## Targeted metabolite panel of human feces from inflammatory bowel disease patients and healthy stool donors

Stool was collected from people with ulcerative colitis or Crohn's disease before and after fecal microbiota transplantation, alone or combined with the anti-TNF antibody infliximab, and from the healthy donors who supplied the transplants. A targeted, derivatization-based LC-MS/MS panel quantified host–microbe co-metabolites against authentic standards. The panel covers short-chain and branched-chain fatty acids, amino acids, bile acids, organic acids and aromatic microbial products. This page pools all of these samples into one profile.

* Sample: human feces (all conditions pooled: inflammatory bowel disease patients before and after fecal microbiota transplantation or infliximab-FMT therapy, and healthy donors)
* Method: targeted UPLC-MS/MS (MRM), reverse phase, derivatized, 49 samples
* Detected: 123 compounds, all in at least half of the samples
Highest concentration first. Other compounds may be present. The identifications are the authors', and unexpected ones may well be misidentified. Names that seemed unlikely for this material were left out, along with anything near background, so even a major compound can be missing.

| rank | metabolite | found in |
| --- | --- | --- |
| 1 | Acetic acid | 49/49 |
| 2 | Propionic acid | 49/49 |
| 3 | Glucose | 49/49 |
| 4 | Lysine | 49/49 |
| 5 | Butyric acid | 49/49 |
| 6 | Alanine | 49/49 |
| 7 | Succinic acid | 49/49 |
| 8 | Phenylacetic acid | 49/49 |
| 9 | Serine | 49/49 |
| 10 | Citrulline | 49/49 |
| 11 | Glycine | 49/49 |
| 12 | Glutamine | 49/49 |
| 13 | Aspartic acid | 49/49 |
| 14 | Linoleic acid | 49/49 |
| 15 | Tyrosine | 49/49 |
| 16 | Oleic acid | 49/49 |
| 17 | Methylmalonic acid | 49/49 |
| 18 | Lactic acid | 49/49 |
| 19 | Glutamic acid | 49/49 |
| 20 | Threonine | 49/49 |
| 21 | Pyroglutamic acid | 49/49 |
| 22 | beta-Alanine | 49/49 |
| 23 | Valeric acid | 46/49 |
| 24 | Isobutyric acid | 48/49 |
| 25 | Ornithine | 49/49 |
| 26 | Isovaleric acid | 47/49 |
| 27 | Tryptophan | 49/49 |
| 28 | Suberic acid | 49/49 |
| 29 | Proline | 49/49 |
| 30 | Xylose | 49/49 |
| 31 | 2-Methylbutyric acid | 49/49 |
| 32 | Hydroxypropionic acid | 49/49 |
| 33 | Oxalic acid | 49/49 |
| 34 | Histidine | 49/49 |
| 35 | FA 22:5 | 49/49 |
| 36 | Cholic acid | 49/49 |
| 37 | Nicotinic acid | 48/49 |
| 38 | Palmitoleic acid | 48/49 |
| 39 | Deoxycholic acid | 42/49 |
| 40 | Ketoleucine | 49/49 |
| 41 | Glyceric acid | 48/49 |
| 42 | 2-Aminobutyric acid | 49/49 |
| 43 | Malonic acid | 49/49 |
| 44 | Chenodeoxycholic acid | 34/49 |
| 45 | 4-Hydroxyphenylacetic acid | 49/49 |
| 46 | Dihydrocaffeic acid | 42/49 |
| 47 | Myristic acid | 49/49 |
| 48 | Methylsuccinic acid | 48/49 |
| 49 | alpha-Linolenic acid | 49/49 |
| 50 | Caprylic acid | 49/49 |
| 51 | Creatine | 49/49 |
| 52 | Arachidonic acid | 49/49 |
| 53 | Adrenic acid | 48/49 |
| 54 | Glutaric acid | 48/49 |
| 55 | Pentadecanoic acid | 48/49 |
| 56 | 2-Hydroxybutyric acid | 49/49 |
| 57 | Carnitine | 49/49 |
| 58 | Hyodeoxycholic acid | 46/49 |
| 59 | 3-Methyl-2-oxovaleric acid | 49/49 |
| 60 | Malic acid | 49/49 |
| 61 | 2-Hydroxy-3-methylbutyric acid | 45/49 |
| 62 | 2-Oxoglutaric acid | 49/49 |
| 63 | 3-Hydroxybutyric acid | 49/49 |
| 64 | Fumaric acid | 49/49 |
| 65 | N-Acetyltryptophan | 49/49 |
| 66 | Homovanillic acid | 47/49 |
| 67 | Adipic acid | 49/49 |
| 68 | 7-Dehydrocholic acid | 45/49 |
| 69 | Indole-3-acetic acid | 49/49 |
| 70 | Glycolic acid | 43/49 |
| 71 | 3-Methyl-2-oxobutanoic acid | 47/49 |
| 72 | Asparagine | 49/49 |
| 73 | Hydrocinnamic acid | 49/49 |
| 74 | Phenylpyruvic acid | 48/49 |
| 75 | 3-Methyladipic acid | 49/49 |
| 76 | Capric acid | 49/49 |
| 77 | Phenyllactic acid | 48/49 |
| 78 | 4-Hydroxybenzoic acid | 47/49 |
| 79 | Caproic acid | 49/49 |
| 80 | 7-Ketolithocholic acid | 43/49 |
| 81 | Benzoic acid | 48/49 |
| 82 | Docosahexaenoic acid | 49/49 |
| 83 | Lithocholic acid | 46/49 |
| 84 | Isolithocholic acid | 40/49 |
| 85 | Citramalic acid | 49/49 |
| 86 | S-Methylcysteine | 49/49 |
| 87 | Hydroxyphenyllactic acid | 48/49 |
| 88 | beta-Muricholic acid | 45/49 |
| 89 | 4-Hydroxyphenylpyruvic acid | 49/49 |
| 90 | Heptanoic acid | 49/49 |
| 91 | Indole-3-propionic acid | 37/49 |
| 92 | Glycochenodeoxycholic acid | 49/49 |
| 93 | EPA | 48/49 |
| 94 | Methylglutaric acid | 48/49 |
| 95 | Glycocholic acid | 49/49 |
| 96 | CAR 2:0 | 44/49 |
| 97 | Glycodeoxycholic acid | 38/49 |
| 98 | Lauric acid | 48/49 |
| 99 | Taurodeoxycholic acid | 45/49 |
| 100 | Hyocholic acid | 45/49 |
| 101 | Citric acid | 49/49 |
| 102 | Norcholic acid | 47/49 |
| 103 | Dimethylglycine | 49/49 |
| 104 | Threonic acid | 43/49 |
| 105 | Indole-3-carboxylic acid | 48/49 |
| 106 | 2-Hydroxycaproic acid | 38/49 |
| 107 | Ursodeoxycholic acid | 47/49 |
| 108 | N-Phenylacetylphenylalanine | 46/49 |
| 109 | Itaconic acid | 38/49 |
| 110 | Myristoleic acid | 42/49 |
| 111 | Taurochenodeoxycholic acid | 47/49 |
| 112 | Tartaric acid | 47/49 |
| 113 | 3-Hydroxyisovaleric acid | 47/49 |
| 114 | Taurocholic acid | 49/49 |
| 115 | CAR 3:0 | 31/49 |
| 116 | Glycoursodeoxycholic acid | 47/49 |
| 117 | Tauroursodeoxycholic acid | 39/49 |
| 118 | Isocitric acid | 40/49 |
| 119 | 23-Nordeoxycholic acid | 36/49 |
| 120 | Cinnamic acid | 33/49 |
| 121 | Taurolithocholic acid | 28/49 |
| 122 | Hippuric acid | 46/49 |
| 123 | Glycohyodeoxycholic acid | 32/49 |

Bile acids sit much lower, with the primary acid cholic acid and the bacterially made secondary acid deoxycholic acid leading that class. Only compounds on a predefined panel could be measured. The profile blends healthy donors with patients at different treatment stages, many of whom were sampled both before and after treatment, so the replicates are not all from separate individuals.